# Metabolite differences in a pika gut-derived bacterial consortium grown on PVC versus corn straw

A consortium of gut bacteria from plateau pikas (Ochotona curzoniae) was enriched for its ability to degrade polyvinyl chloride (PVC), a chlorinated plastic. Portions of the consortium were grown with either PVC or corn straw as the only carbon source through three 30-day acclimation cycles. Bacterial pellets from each were then compared by reverse-phase LC-MS in positive ion mode. Because the two substrates differ completely, both the makeup of the community and its metabolism may shift.

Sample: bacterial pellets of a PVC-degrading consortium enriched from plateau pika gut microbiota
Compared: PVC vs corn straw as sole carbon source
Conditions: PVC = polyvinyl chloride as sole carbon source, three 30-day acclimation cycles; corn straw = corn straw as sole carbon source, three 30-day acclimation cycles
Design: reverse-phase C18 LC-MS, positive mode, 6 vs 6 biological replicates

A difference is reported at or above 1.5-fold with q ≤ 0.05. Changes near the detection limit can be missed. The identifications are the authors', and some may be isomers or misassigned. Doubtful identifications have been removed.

Of 30 compounds compared, 5 were higher and 1 lower in “PVC” than in “corn straw”.

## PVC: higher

| compound | fold change | q |
| --- | --- | --- |
| Pyridoxamine 5'-phosphate | 6.8× | 0.009 |
| MG 16:0 | 5.5× | 0.0002 |
| Pro-Leu | 4.2× | 0.0002 |
| Adenosine | 3.7× | 0.007 |
| ADP-ribose | 3.4× | 0.01 |

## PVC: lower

| metabolite | fold change | q |
| --- | --- | --- |
| Cystine | 4.5× | 0.0002 |

Pyridoxamine 5'-phosphate, adenosine and ADP-ribose are higher in the PVC-grown pellets, and cystine is lower. The pellets may retain some of their growth substrate, so part of the difference between the groups could reflect residual straw or plastic rather than bacterial metabolism alone.